# Metabolites detected in serum of lean and high-fat-diet-fed C57BL/6 mice by positive-mode LC-MS

C57BL/6 mice were fed normal chow, an obesity-inducing high-fat diet, or that diet with added fermented or unfermented ginseng dietary fiber, and their serum was collected after a 12-hour fast. Fiber reaches the colon undigested and is metabolised by gut bacteria, which can change the microbial compounds circulating in blood. Serum extracts were separated by reversed-phase liquid chromatography and analysed by high-resolution mass spectrometry in positive ion mode, which suits amines, carnitines and choline-containing lipids.

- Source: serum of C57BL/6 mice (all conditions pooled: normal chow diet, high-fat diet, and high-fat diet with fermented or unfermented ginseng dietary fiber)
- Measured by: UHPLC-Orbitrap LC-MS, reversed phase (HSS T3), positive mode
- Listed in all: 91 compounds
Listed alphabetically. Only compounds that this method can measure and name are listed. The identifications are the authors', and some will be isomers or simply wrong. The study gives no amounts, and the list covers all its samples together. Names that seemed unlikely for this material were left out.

- 4-Guanidinobutanoic acid
- 5'-Methylthioadenosine
- 5-Hydroxyindoleacetic acid
- Adenosine
- Arginine
- beta-Muricholic acid
- Betaine
- Biliverdin
- CAR 10:0
- CAR 10:1
- CAR 12:0
- CAR 12:1
- CAR 14:0
- CAR 14:1
- CAR 14:2
- CAR 16:0
- CAR 16:1
- CAR 18:0
- CAR 18:1
- CAR 18:2
- CAR 2:0
- CAR 3:0
- CAR 4:0
- CAR 4:0;OH
- CAR 5:0
- CAR 6:0
- CAR 8:0
- Carnitine
- Choline
- Corticosterone
- Creatine
- Creatinine
- Cytidine
- Deoxycarnitine
- Dimethylarginine
- gamma-Glu-Leu
- gamma-Glu-Phe
- Glutamic acid
- Glycerophosphocholine
- Guanosine
- Hippuric acid
- Histidine
- Indole-3-acetic acid
- Indole-3-propionic acid
- Indolelactic acid
- Isoleucine
- Kynurenic acid
- LPC 14:0
- LPC 15:0
- LPC 16:0
- LPC 16:1
- LPC 17:0
- LPC 18:1
- LPC 18:2
- LPC 18:3
- LPC 20:1
- LPC 20:2
- LPC 20:3
- LPC 20:4
- LPC 20:5
- LPC 22:4
- LPC 22:5
- LPC 22:6
- LPC O-16:0
- LPE 16:0
- LPE 18:1
- LPE 18:2
- LPE 20:4
- LPE 22:6
- Lysine
- Methionine
- N1-Methyl-2-pyridone-5-carboxamide
- Nicotinamide
- Ornithine
- Pantothenic acid
- Phenylacetylglycine
- Pipecolic acid
- Pro-Leu
- Proline
- S1P
- Sphingosine
- Taurine
- Taurocholic acid
- Taurodeoxycholic acid
- Trimethylamine N-oxide
- Tyrosine
- Uracil
- Ureidopropionic acid
- Valine
- Xanthosine
- Xanthurenic acid

Acylcarnitines from acetylcarnitine up to C18 species form a large group, reflecting fatty acid transport into mitochondria, alongside many lysophosphatidylcholines. Taurine-conjugated bile acids and beta-muricholic acid, a bile acid characteristic of mice, are detected, as are microbially derived compounds such as indole-3-propionic acid, hippuric acid, phenylacetylglycine and trimethylamine N-oxide. The names pool all diet groups and carry no information on levels.